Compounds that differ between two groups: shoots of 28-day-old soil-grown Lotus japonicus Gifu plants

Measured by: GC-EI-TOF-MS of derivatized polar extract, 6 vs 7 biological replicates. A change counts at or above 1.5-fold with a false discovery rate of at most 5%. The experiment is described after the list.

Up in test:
compound	fold
Proline	18-fold
Pipecolic acid	5.2-fold
Maltose	4.4-fold
Lysine	3.8-fold
4-O-Methyl-myo-inositol	3.5-fold
Serine	3.1-fold
GABA	3.1-fold
Leucine	3-fold
Homoserine	2.7-fold
Isoleucine	2.6-fold
Ribose	1.5-fold

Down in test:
compound	fold
Malonic acid	67-fold
Malic acid	7.1-fold
4-Hydroxycinnamic acid	5.9-fold
Phosphate	5.9-fold
Fumaric acid	3.7-fold
Glutamine	3.6-fold
Glyceric acid	3.1-fold
Glutamic acid	2.6-fold
Shikimic acid	1.9-fold
Citric acid	1.8-fold
Succinic acid	1.7-fold
Erythronic acid	1.5-fold
Xylose	1.5-fold

The comparison: 75 mM NaCl from germination vs no salt. This is the highest NaCl dose given from germination in the study. Lotus japonicus Gifu plants were irrigated with nutrient solution containing 75 mM NaCl from germination until harvest at 28 days, and are compared with plants grown without salt. Whole-shoot polar metabolites were profiled by gas chromatography–mass spectrometry.

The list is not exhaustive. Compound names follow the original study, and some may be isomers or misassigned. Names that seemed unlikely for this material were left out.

Besides the rise in proline, pipecolic acid and 4-O-methyl-myo-inositol, several amino acids increase, including lysine, leucine, isoleucine, homoserine and GABA, together with maltose. Malonic acid drops steeply, and malic, fumaric and glyceric acids, glutamine, glutamic acid and phosphate also fall. Because these plants faced salt throughout their growth, part of the difference may reflect slower development rather than salt alone.